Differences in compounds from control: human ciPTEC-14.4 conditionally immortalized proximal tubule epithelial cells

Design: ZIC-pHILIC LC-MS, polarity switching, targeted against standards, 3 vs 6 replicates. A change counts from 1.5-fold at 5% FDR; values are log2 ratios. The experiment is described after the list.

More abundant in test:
- Glucose	+3.2, 3/3 agree, q=0.0004
- UDP-N-acetylglucosamine	+2.6, 3/3 agree, q=0.0004
- N-Acetylglucosamine 6-phosphate	+1.0, 3/3 agree, q=0.03
- Guanosine	+0.9, 3/3 agree, q=0.02

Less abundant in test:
- Dihydroxyacetone phosphate	-4.5, 3/3 agree, q=0.0004
- Hexose phosphate	-2.8, 3/3 agree, q=0.001
- Glyceraldehyde 3-phosphate	-2.5, 3/3 agree, q=0.04
- Erythrose 4-phosphate	-2.2, 3/3 agree, q=0.02
- ATP	-2.1, 3/3 agree, q=0.02
- beta-Alanine	-1.7, 3/3 agree, q=0.009
- Sedoheptulose 7-phosphate	-1.6, 3/3 agree, q=0.03
- 2-Oxoglutaric acid	-1.4, 3/3 agree, q=0.02
- Malic acid	-0.8, 3/3 agree, q=0.04
- 2-Phosphoglyceric acid	-0.8, 3/3 agree, q=0.04

The comparison: antimycin A plus 2-deoxy-D-glucose (24 h, normoxia) vs serum-free vehicle. ciPTEC-14.4 is a conditionally immortalized human proximal tubule epithelial cell line. Chemical ischemia was modelled by exposing the cells for 24 h in serum-free medium to antimycin A, which blocks mitochondrial complex III and so respiration, together with 2-deoxy-D-glucose, a glucose analogue that inhibits glycolysis. The comparison is with cells kept in the same serum-free medium without the inhibitors, both under normal oxygen. Polar metabolites were measured by HILIC LC-MS against authentic standards.

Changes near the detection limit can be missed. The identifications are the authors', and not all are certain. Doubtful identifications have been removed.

The lower-ranked metabolites are mostly glycolytic and pentose phosphate pathway intermediates: dihydroxyacetone phosphate, hexose phosphate, glyceraldehyde 3-phosphate, 2-phosphoglycerate, erythrose 4-phosphate and sedoheptulose 7-phosphate. ATP and the TCA-cycle intermediates 2-oxoglutarate and malate are also lower, while free glucose is higher. Together these fit blocked glucose phosphorylation and respiration.